# Sphingolipid and sterol changes in mouse megakaryocytes between day 1 and day 3 of thrombopoietin culture

Megakaryocytes were grown from adult mouse bone marrow cells with thrombopoietin and enriched on a BSA gradient after one or three days. Sphingolipids and sterols were quantified by targeted LC-MS/MS against internal standards and normalized to protein. Sphingoid bases such as sphingosine are both building blocks and breakdown products of ceramides and act as signaling lipids.

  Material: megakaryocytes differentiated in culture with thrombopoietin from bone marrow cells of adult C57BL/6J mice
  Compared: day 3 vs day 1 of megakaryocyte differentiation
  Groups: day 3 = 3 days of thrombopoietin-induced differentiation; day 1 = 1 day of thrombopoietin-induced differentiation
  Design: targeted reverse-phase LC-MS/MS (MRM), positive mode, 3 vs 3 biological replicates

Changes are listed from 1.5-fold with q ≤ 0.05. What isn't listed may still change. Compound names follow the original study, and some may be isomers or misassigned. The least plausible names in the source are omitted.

Of 65 compounds compared, 14 were higher and none lower in “day 3” than in “day 1”.

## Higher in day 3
SPB 18:2;O2: 14x, 3/3 agree, q=0.03; SM 18:0;O2/24:0: 8.3x, 3/3 agree, q=0.01; Hex2Cer 18:1;O2/23:0: 5.6x, 3/3 agree, q=0.05; SPB 18:1;O2: 5.6x, 3/3 agree, q=0.01; SPB 18:0;O2: 5.1x, 3/3 agree, q=0.01; HexCer 18:1;O2/26:1: 4.5x, 3/3 agree, q=0.01; HexCer 18:1;O2/26:0: 3.8x, 3/3 agree, q=0.02; SM 18:1;O2/20:0: 3.4x, 3/3 agree, q=0.01; HexCer 18:1;O2/24:0: 3x, 3/3 agree, q=0.04; Cer 18:0;O2/16:0: 2.5x, 3/3 agree, q=0.05; SM 18:1;O2/22:0: 2.5x, 3/3 agree, q=0.03; Cer 18:2;O2/22:0: 2.4x, 3/3 agree, q=0.04; Cer 18:1;O2/26:0: 2.2x, 3/3 agree, q=0.04; Hex2Cer 18:1;O2/24:0: 2.2x, 3/3 agree, q=0.05.

The largest rises are in the free sphingoid bases, led by sphingadienine (SPB 18:2;O2), together with very-long-chain hexosylceramides and sphingomyelin 18:0;O2/24:0. Because the enriched population matures and may change in composition over these days, differences could partly reflect shifting cell types.